# CAR 11:1

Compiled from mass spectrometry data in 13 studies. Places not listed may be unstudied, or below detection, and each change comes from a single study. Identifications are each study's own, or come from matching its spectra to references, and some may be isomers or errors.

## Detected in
  blood plasma (Homo sapiens) | 6 studies
  urine (Homo sapiens) | 3 studies
  blood serum (Homo sapiens) | 3 studies
  blood serum (Mus musculus) | 3 studies
  feces (Homo sapiens) | 1 study
  fetal serum (Mus musculus) | 1 study

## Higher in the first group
  urine (spot and 24-h) of adults in an inpatient feeding trial | ultra-processed diet vs unprocessed diet (2 weeks each, crossover) | 1.6x (n=20)